Distribution of putative metabolites across flowers, stems and leaves of Vitex negundo (negative-mode LC-MS)

Flowers, second-year stem segments and leaves were each taken from the same field-grown Vitex negundo plants, so every plant contributed all three organs. Fresh tissue was extracted in cold methanol/acetonitrile/water and analysed by reversed-phase LC-MS/MS in negative ion mode. Compound names are putative spectral-library annotations.

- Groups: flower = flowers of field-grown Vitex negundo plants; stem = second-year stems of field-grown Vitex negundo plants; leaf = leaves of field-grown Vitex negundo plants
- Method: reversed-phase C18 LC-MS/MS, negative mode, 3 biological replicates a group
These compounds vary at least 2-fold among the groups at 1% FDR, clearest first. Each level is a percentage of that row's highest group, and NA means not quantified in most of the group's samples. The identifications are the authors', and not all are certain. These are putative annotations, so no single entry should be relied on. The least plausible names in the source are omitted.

molecule,flower,stem,leaf
6'-O-p-Hydroxybenzoylmussaenosidic acid,<1,<1,100
Apigenin 7-glucuronide,100,<1,22
Mussaenosidic acid,<1,7,100
Isochlorogenic acid B,<1,100,5
Isoquercitrin,4,3,100
DGMG 18:3,2,28,100
Apigenin 7-glucoside,100,2,24
PI 34:2,100,43,1
"4,5-Dicaffeoylquinic acid",2,100,6
Luteolin 7-glucuronide,8,2,100
Aucubin,<1,100,10
Vanillic acid,3,100,32
Isoorientin,6,30,100
4-Hydroxycinnamic acid,9,4,100
Caffeoylquinic acid,5,100,22
"3,5-Dicaffeoylquinic acid",29,100,6
Agnuside,10,100,68
3-O-Feruloylquinic acid,8,100,66
Cirsimaritin,100,9,36
Glutamine,11,100,13
PI 34:1,100,52,3
PG 34:3,29,11,100
FA 18:1;O3,49,100,7
Isovitexin,40,14,100
Hispidulin,23,15,100
4-Hydroxybenzoic acid glucoside,100,8,6
5-O-Feruloylquinic acid,13,100,94
Coumaroylquinic acid,100,7,7
LPC 18:3,36,17,100
9-HOTrE,18,48,100
Gluconic acid,100,21,18
Succinic acid,85,17,100
Malic acid,100,37,20
Raffinose,18,85,100
Linoleic acid,22,100,29
PG 34:2,100,23,57
Aspartic acid,100,68,19
Phenylalanine,100,83,24
Kaempferol,100,29,30
PE 36:4,100,37,18
Chlorogenic acid,21,100,67
Tryptophan,29,100,27
Leucine,32,100,26
Asparagine,42,100,27
PE 36:2,24,73,100
Rutin,13,100,37
LPC 18:2,62,35,100
9-HODE,65,100,33
LPE 18:1,35,98,100
4-Hydroxybenzoic acid,28,100,99
4-Hydroxybenzaldehyde,51,36,100
PG 32:1,77,27,100
Glucose 1-phosphate,100,36,49
LPE 16:0,100,46,46
Ursolic acid,100,76,48
Glutamic acid,100,49,57

Iridoid glucosides split by organ: mussaenosidic acid and its p-hydroxybenzoyl ester peak in leaves, while aucubin and agnuside peak in stems. Dicaffeoylquinic acids are highest in stems and apigenin 7-O-glycosides in flowers, and chloroplast-associated lipids such as DGMG 18:3 and PG 34:3 peak in leaves. Samples were taken at equal fresh weight, so differences in water content and tissue structure between organs contribute to the levels.